## Gly-Gln

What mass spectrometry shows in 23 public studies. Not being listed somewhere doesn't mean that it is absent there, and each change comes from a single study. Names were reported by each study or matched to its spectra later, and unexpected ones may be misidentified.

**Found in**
  feces (Mus musculus)  3 studies
  feces (Homo sapiens)  2 studies
  intestinal contents (Acrossocheilus fasciatus)  1 study
  polyp (Aurelia coerulea)  1 study
  polyp (Aurelia coerulea with Bacillus paramycoides)  1 study
  whole organism (Caenorhabditis elegans)  1 study
  intestine (Ctenopharyngodon idella)  1 study
  cecal contents (Gallus gallus)  1 study
  cecum (Gallus gallus)  1 study
  jejunal contents (Gallus gallus)  1 study
  cultured cells (Helicobacter pylori)  1 study
  saliva (Homo sapiens)  1 study
  blood serum (Mus musculus)  1 study
  heart (Mus musculus)  1 study
  colonic contents (Mus musculus)  1 study
  liver (Mus musculus)  1 study
  colon contents (Mus musculus)  1 study
  longissimus dorsi muscle (Oryctolagus cuniculus)  1 study
  intestinal contents (Siniperca chuatsi)  1 study

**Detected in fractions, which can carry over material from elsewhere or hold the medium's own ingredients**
  cultured cells, culture medium (Enterococcus faecium)  1 study
  cultured cells, culture medium (Limosilactobacillus fermentum)  1 study

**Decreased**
  6400 µmol/L uric acid (48 h) vs plain MRS medium — conditioned MRS culture medium of Limosilactobacillus fermentum strain M5e grown anaerobically — 1.6-fold (n=3)